== Metabolites in fine roots of Arrhenatherum elatius (false oat-grass) from a grassland biodiversity experiment ==

Fine roots (under 2 mm diameter) attached to individual false oat-grass plants were dug from plots of the Jena Experiment, a German grassland biodiversity experiment with plots of 1 to 60 species. Roots were washed free of soil, frozen, freeze-dried, extracted in aqueous methanol and profiled by untargeted reversed-phase LC-MS in positive mode. Plants from plots of differing species richness are considered together.

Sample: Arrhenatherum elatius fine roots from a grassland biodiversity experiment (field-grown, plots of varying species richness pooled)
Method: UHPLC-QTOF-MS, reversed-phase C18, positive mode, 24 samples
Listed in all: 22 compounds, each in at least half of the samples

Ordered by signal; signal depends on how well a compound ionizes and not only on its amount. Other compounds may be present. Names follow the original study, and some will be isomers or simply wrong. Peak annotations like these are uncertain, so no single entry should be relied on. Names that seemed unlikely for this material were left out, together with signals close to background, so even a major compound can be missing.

{"name": "Glutamic acid", "found in": "24/24"}
{"name": "LPC 16:0", "found in": "24/24"}
{"name": "LPE 16:0", "found in": "24/24"}
{"name": "LPE 18:2", "found in": "24/24"}
{"name": "Glutamine", "found in": "18/24"}
{"name": "Arginine", "found in": "24/24"}
{"name": "13-HOTrE", "found in": "24/24"}
{"name": "13-OxoODE", "found in": "23/24"}
{"name": "p-Coumaroylputrescine", "found in": "24/24"}
{"name": "LPE 18:1", "found in": "24/24"}
{"name": "Adenine", "found in": "24/24"}
{"name": "gamma-Glu-Leu", "found in": "24/24"}
{"name": "Pantothenic acid", "found in": "24/24"}
{"name": "LPE 18:3", "found in": "24/24"}
{"name": "Aspartic acid", "found in": "23/24"}
{"name": "LPE 18:0", "found in": "23/24"}
{"name": "Pyridoxine", "found in": "23/24"}
{"name": "Ile-Pro", "found in": "23/24"}
{"name": "Leu-Val", "found in": "23/24"}
{"name": "Leu-Leu", "found in": "19/24"}
{"name": "gamma-Glu-Val", "found in": "17/24"}
{"name": "Ser-Ile", "found in": "14/24"}

Glutamate, glutamine and arginine, which carry much of a root's nitrogen, rank high alongside lysophosphatidylcholine and lysophosphatidylethanolamines. p-Coumaroylputrescine, a hydroxycinnamic acid amide of the kind plants use in defence and cell-wall reinforcement, is the most prominent annotated phenolic.